Title: Plasma metabolites of people with stage 1 gambiense sleeping sickness (HILIC LC-MS, negative ion mode)

Heparin plasma came from patients with stage 1 human African trypanosomiasis caused by Trypanosoma brucei gambiense. In these patients parasites were found in blood or lymph but not in the cerebrospinal fluid, which had at most 5 white cells per microlitre. Extracts of the long-stored plasma were profiled by untargeted hydrophilic-interaction LC-MS in negative ion mode.

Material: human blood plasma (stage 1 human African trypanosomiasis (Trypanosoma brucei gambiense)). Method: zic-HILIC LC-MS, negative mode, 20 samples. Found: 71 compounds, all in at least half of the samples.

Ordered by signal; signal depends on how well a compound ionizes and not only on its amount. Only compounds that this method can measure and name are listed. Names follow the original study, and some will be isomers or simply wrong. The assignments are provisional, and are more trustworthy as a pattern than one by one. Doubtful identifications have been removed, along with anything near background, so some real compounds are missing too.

Compound	Seen in
Uric acid	20/20
Ketoleucine	20/20
Pyroglutamic acid	20/20
Glutamine	20/20
Taurine	20/20
Glutamic acid	20/20
Phenol sulfate	20/20
Xanthine	20/20
Hypoxanthine	20/20
Threonine	20/20
Fructose	20/20
3-Methyl-2-oxobutanoic acid	20/20
Pseudouridine	20/20
LPE 16:0	20/20
Histidine	20/20
Hippuric acid	20/20
Acetaminophen glucuronide	20/20
Acetylglycine	20/20
3-Hydroxyisobutyric acid	20/20
2-Hydroxybutyric acid	20/20
Creatine	20/20
Dehydroepiandrosterone sulfate	20/20
4-Hydroxyphenyllactic acid	20/20
Glycochenodeoxycholic acid	20/20
Phenylacetylglutamine	20/20
Arginine	20/20
Aspartic acid	20/20
LPE 22:6	20/20
N-Acetylaspartic acid	20/20
Epiandrosterone sulfate	20/20
Cholesterol sulfate	20/20
Arachidonic acid	20/20
gamma-Glu-Gln	20/20
LPE 18:2	20/20
Docosahexaenoic acid	20/20
Serine	20/20
Inosine	19/20
N-Acetylglutamic acid	20/20
N-Acetylalanine	20/20
LPE 18:1	20/20
Glycocholic acid	20/20
Tryptophan	20/20
Asparagine	20/20
Phenylalanine	20/20
S1P	20/20
5-Acetylamino-6-amino-3-methyluracil	17/20
Tyrosine	20/20
LPI 20:4	20/20
Glycerophosphoglycerol	20/20
Chenodeoxycholic acid	20/20
gamma-Glu-Ile	20/20
N-Acetylglutamine	20/20
N-Acetylleucine	20/20
Cystine	13/20
7-Methylxanthine	15/20
Formiminoglutamic acid	19/20
Orotic acid	20/20
Indolelactic acid	20/20
Kynurenic acid	20/20
p-Cresol glucuronide	14/20
N-Acetylcitrulline	17/20
Uracil	20/20
Carbamoylaspartic acid	16/20
2-Methylbutyrylglycine	20/20
gamma-Glu-Ala	18/20
Hexanoylglycine	17/20
Ascorbic acid	19/20
N6-Acetyllysine	14/20
Androsterone glucuronide	13/20
Dimethylglycine	13/20
3-Methylxanthine	12/20

Uric acid, ketoleucine, pyroglutamic acid, glutamine and taurine lead the list, with bile acid conjugates, steroid sulfates and lysophosphatidylethanolamines further down. Acetaminophen glucuronide, methylxanthines and p-cresol glucuronide come from medicines, diet and gut bacteria, not from human metabolism alone.